== Metabolite changes in Toxoplasma gondii tachyzoites after auxin-induced depletion of Kelch13, EPS15 and PPG1 (LC-MS, room-temperature harvest) ==

Toxoplasma gondii tachyzoites grown in human foreskin fibroblasts were mechanically released, filtered and extracted for untargeted metabolomics. In a line carrying auxin-inducible degron tags on three micropore proteins, auxin was used to deplete all three at once: Kelch13, EPS15 and PPG1. Kelch13 sits at the micropore neck, and EPS15 is an endocytic adaptor protein. These parasites were compared with the parental TIR1 line given the same auxin treatment, and all were harvested at room temperature.

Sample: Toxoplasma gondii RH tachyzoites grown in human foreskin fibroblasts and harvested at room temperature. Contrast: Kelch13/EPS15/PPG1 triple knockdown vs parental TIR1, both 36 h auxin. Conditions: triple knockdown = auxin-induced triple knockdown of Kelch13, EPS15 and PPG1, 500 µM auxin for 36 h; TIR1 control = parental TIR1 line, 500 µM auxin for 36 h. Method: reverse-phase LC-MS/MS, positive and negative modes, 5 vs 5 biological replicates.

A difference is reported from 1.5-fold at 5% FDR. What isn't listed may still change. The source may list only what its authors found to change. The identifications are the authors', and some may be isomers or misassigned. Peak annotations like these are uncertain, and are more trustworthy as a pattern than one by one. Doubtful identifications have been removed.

Of 45 compounds compared, none was higher and 5 lower in “triple knockdown” than in “TIR1 control”.

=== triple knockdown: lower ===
Compound	Fold change	Consistent replicates
Dimethylglycine	11×	5/5
gamma-Glu-His	2.8×	5/5
N6,N6,N6-Trimethyllysine	2.5×	5/5
2-Oxoglutaric acid	2.2×	5/5
2-Oxobutanoic acid	1.9×	5/5

Every change here is a decrease. These include the TCA-cycle intermediate 2-oxoglutarate, 2-oxobutanoate and, most strongly, dimethylglycine. The control is a separately engineered parental line, and harvested parasites may retain some host-cell material.